**Negative-mode metabolites of wild-type Arabidopsis thaliana leaves at the time of Botrytis cinerea inoculation**

Leaves of 5–6-week-old wild-type Arabidopsis thaliana plants were sampled at the moment of inoculation with spores of the grey mould fungus Botrytis cinerea, a necrotroph that kills host cells and feeds on the dead tissue. They serve as the uninfected baseline of an infection time course. Metabolites were extracted in aqueous methanol and profiled by untargeted reverse-phase LC-MS/MS in negative ion mode.

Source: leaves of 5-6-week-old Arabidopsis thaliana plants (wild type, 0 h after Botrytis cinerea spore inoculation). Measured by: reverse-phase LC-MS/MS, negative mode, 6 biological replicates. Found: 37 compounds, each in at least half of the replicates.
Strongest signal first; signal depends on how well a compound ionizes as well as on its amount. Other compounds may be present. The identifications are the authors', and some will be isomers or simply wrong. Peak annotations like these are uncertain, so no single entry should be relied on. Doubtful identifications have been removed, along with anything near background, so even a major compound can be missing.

  Malic acid
  Glucobrassicin
  4-Methoxyglucobrassicin
  Glucoraphanin
  Sinapoyl malate
  8-Methylsulfinyloctyl glucosinolate
  12-Sulfooxy-9,10-dihydrojasmonic acid
  Neoglucobrassicin
  Uridine
  4-Hydroxybenzoic acid glucoside
  11-Hydroxyjasmonic acid glucoside
  Uric acid
  7-Methylsulfinylheptyl glucosinolate
  1-O-Sinapoyl-beta-D-glucose
  Glucoalyssin
  13-HOTrE
  Azelaic acid
  Indole-3-carbonyl glucoside
  Threonic acid
  Caffeic acid
  Gly-Ile
  Val-Ile
  Leu-Glu
  MGMG 16:3
  N-Acetylglutamic acid
  LPE 18:2
  LPE 18:3
  Phe-Ile
  2-Hydroxyglutaric acid
  Fucose
  dinor-OPDA
  Leu-Leu
  Thr-Ile
  Ser-Phe
  Leu-Ser
  Ile-Gly
  2-Isopropylmalic acid

Glucosinolates, the sulfur-containing defence compounds of the Brassicaceae, are prominent near the top. Both indolic forms (glucobrassicin, 4-methoxyglucobrassicin, neoglucobrassicin) and methylsulfinyl-alkyl forms (glucoraphanin, glucoalyssin, the 7- and 8-carbon homologues) appear, alongside malic acid and the UV-protective phenylpropanoid sinapoyl malate. Jasmonate turnover products such as 12-sulfooxy-dihydrojasmonic acid and 11-hydroxyjasmonic acid glucoside are already detectable before infection.